**Mesotaenium endlicherianum metabolites 2 hours after a 3-hour UV-B exposure versus control light**

Mesotaenium endlicherianum is a unicellular alga from the zygnematophytes, the closest algal relatives of land plants. Cells on solid medium received UV-B (peak 311 nm, 1.7–2.9 W/m²) plus growth light for 3 hours and were then left under growth light alone. They were sampled at 5 hours, two hours into recovery, and compared with cells that never received UV-B, using reversed-phase LC-MS in negative ion mode.

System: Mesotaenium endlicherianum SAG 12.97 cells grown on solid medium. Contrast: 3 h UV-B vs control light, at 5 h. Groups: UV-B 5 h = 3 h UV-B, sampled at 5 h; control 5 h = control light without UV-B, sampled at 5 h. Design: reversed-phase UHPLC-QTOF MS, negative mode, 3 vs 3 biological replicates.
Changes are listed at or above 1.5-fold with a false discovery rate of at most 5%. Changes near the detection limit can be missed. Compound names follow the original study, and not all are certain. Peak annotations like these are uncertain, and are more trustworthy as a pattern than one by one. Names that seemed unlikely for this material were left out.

Of 41 compounds tested, 17 were higher and 2 lower in “UV-B 5 h” than in “control 5 h”.

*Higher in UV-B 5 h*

| compound | factor |
| --- | --- |
| Isoleucine | 7.1x |
| Ketoleucine | 5.2x |
| Tryptophan | 4.3x |
| Xanthine | 4x |
| Phenylalanine | 3.5x |
| Succinic acid | 3.4x |
| Alanine | 3.3x |
| 5'-Methylthioadenosine | 3x |
| 3-Methyl-2-oxobutanoic acid | 2.7x |
| Glycerol 3-phosphate | 2.7x |
| Uridine | 2.6x |
| Fumaric acid | 2.6x |
| Guanosine | 2.2x |
| Pantothenic acid | 1.8x |
| GMP | 1.7x |
| myo-Inositol | 1.6x |
| Linolenic acid | 1.6x |

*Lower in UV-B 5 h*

| molecule | factor |
| --- | --- |
| UDP | 5.5x |
| IMP | 2x |

Two hours after exposure ends, isoleucine, tryptophan, phenylalanine and xanthine remain well above control levels. Succinic acid, fumaric acid and alanine are also raised. UDP falls most sharply, and IMP is also lower.